== Positive-ion fecal metabolites in rats with high versus low susceptibility to doxorubicin-induced heart failure ==

Individually housed rats all received the same doxorubicin course, 15 mg/kg in total over five weekly intraperitoneal injections. They were then split by the fall in left-ventricular ejection fraction: more than 30% for high susceptibility and under 20% for low. Feces from the two groups were compared by untargeted LC-MS in positive-ion mode, which tests whether the gut metabolite pool tracks how badly the heart responds to the drug.

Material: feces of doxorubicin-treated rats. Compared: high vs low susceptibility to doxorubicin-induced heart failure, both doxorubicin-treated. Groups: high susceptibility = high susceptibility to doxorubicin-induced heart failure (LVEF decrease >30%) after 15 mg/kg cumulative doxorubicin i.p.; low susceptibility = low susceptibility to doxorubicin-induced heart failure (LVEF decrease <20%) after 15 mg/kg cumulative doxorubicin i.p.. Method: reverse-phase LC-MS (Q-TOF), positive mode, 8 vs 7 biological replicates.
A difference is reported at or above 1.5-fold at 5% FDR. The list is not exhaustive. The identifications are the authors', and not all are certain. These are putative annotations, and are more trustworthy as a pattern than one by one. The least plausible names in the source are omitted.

Of 68 compounds tested, none was higher and 1 lower in “high susceptibility” than in “low susceptibility”.

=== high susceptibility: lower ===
- Deoxycarnitine [5.6×]

Deoxycarnitine (gamma-butyrobetaine), the immediate precursor of carnitine, is lower in the feces of highly susceptible rats. It can also be produced by gut bacteria from dietary carnitine. As the groups differ in outcome rather than in treatment, this is an association only.